## Metabolites detected in cell-free saliva from people with type 2 diabetes (negative ion mode)

Unstimulated whole saliva was collected by passive drool from adults with type 2 diabetes whose periodontal status ranged from no periodontitis to stage IV periodontitis. Cells and microbes were removed by centrifugation, and the supernatant was extracted with cold solvent and profiled by untargeted reverse-phase liquid chromatography–mass spectrometry in negative ion mode. Periodontitis is a chronic bacterial inflammation of the tooth-supporting tissues whose severity is graded in stages from I to IV.

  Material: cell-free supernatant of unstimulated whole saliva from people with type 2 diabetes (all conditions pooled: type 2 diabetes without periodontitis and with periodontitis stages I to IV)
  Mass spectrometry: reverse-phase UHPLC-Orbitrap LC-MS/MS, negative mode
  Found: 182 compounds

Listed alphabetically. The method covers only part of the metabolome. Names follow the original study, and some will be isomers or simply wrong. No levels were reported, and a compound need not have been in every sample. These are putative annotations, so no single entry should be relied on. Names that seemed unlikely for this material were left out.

1,7-Dimethyluric acid; 1-Methyluric acid; 1-Methylxanthine; 12,13-DiHOME; 12-HETE; 13-HODE; 2-Hydroxybutyric acid; 2-Hydroxyglutaric acid; 2-Hydroxyisobutyric acid; 2-Hydroxyisocaproic acid; 2-Methylbutyrylglycine; 2-Oxoadipic acid; 2-Oxoglutaric acid; 3-Hydroxyisobutyric acid.
3-Methyl-2-oxovaleric acid; 4-Acetamidobutanoic acid; 4-Hydroxyphenylacetic acid; 4-Hydroxyphenyllactic acid; 4-Pyridoxic acid; 5-Acetamidovaleric acid; 5-Methyluridine; Ala-Ala; Ala-His; Ala-Leu; Ala-Ser; Ala-Val; Alanine; Allantoin.
Azelaic acid; Butyric acid; Carbamoylaspartic acid; Citric acid; Cortisol; Cortisone; Deoxycytidine; Ferulic acid; gamma-Glu-Gln; gamma-Glu-Tyr; Gln-Ala; Glu-Ala; Glu-Leu; Glucose.
Glucose 6-phosphate; Glutamic acid; Glutamine; Glutaric acid; Gly-Asn; Gly-Asp; Gly-Glu; Gly-His; Gly-Lys; Gly-Pro; Gly-Ser; Gly-Trp; Glycolic acid; GMP.
Hexuronic acid; His-Gly; His-Ser; Histidine; Hypoxanthine; Ile-Asp; Ile-Gln; Ile-His; Ile-Leu; Ile-Lys; Ile-Met; Ile-Ser; Ile-Trp; Ile-Val.
IMP; Indole-3-acetic acid; Indoxyl sulfate; Isocitric acid; Ketoleucine; Leu-Asn; Leu-Asp; Leu-Gln; Leu-Glu; Leu-Ile; Leu-Leu; Leu-Met; Leu-Ser; Leu-Tyr.
Leu-Val; LPA 18:0; LPA 18:1; LPA 18:2; LPC 14:0; LPC 18:0; LPC 18:1; LPC 18:2; LPC 20:3; LPC 20:4; LPC 22:6; LPC O-16:0; LPC O-18:0; LPE 16:0.
LPE 16:1; LPE 18:0; LPE 18:1; LPE 18:2; LPE 20:4; LPE 22:6; Lys-Val; Malic acid; Methylmalonic acid; N-Acetylalanine; N-Acetylaspartic acid; N-Acetylglutamic acid; N-Acetylleucine; N-Acetylmethionine.
N-Acetylneuraminic acid; N-Acetylornithine; N-Acetylphenylalanine; N-Acetyltryptophan; N-Acetyltyrosine; Orotic acid; Oxalic acid; p-Cresol sulfate; Pantothenic acid; PC 16:0_18:1; PC 18:0_20:4; PE 34:1; PE 36:1; PE 36:2.
PE 38:4; PE P-16:0/18:1; PE P-18:0/18:2; PE P-18:0/20:4; Phe-Asn; Phe-Gln; Phe-Glu; Phe-Ser; Phe-Thr; Phe-Tyr; Phe-Val; Phenol sulfate; Phenylacetylglutamine; Phenyllactic acid.
Phenylpyruvic acid; Phosphate; Pro-Ala; Pro-Gln; Pro-Glu; Pro-Gly; Protocatechuic acid; Pyruvic acid; Riboflavin; Ser-Lys; Ser-Met; Ser-Phe; Ser-Pro; Ser-Thr.
Serine; Suberic acid; Succinic acid; Taurine; Thr-Ala; Thr-Ile; Thr-Leu; Threonine; Thymidine; Tyr-Glu; Tyr-Met; Tyr-Ser; Tyr-Thr; Tyr-Tyr.
UDP; UMP; Uric acid; Uridine; Val-Asn; Val-Asp; Val-His; Val-Ile; Val-Met; Val-Phe; Val-Ser; Val-Trp; Val-Tyr; Xanthine.

Many of the names are short dipeptides, alongside organic acids, purine breakdown products such as uric acid, xanthine and hypoxanthine, and lysophospholipids. Several compounds usually attributed to bacterial or dietary sources appear, including p-cresol sulfate, indoxyl sulfate, phenol sulfate and ferulic acid. Dipeptide assignments from untargeted data often cannot tell isomers apart (leucine from isoleucine, or residue order), so individual sequences are tentative.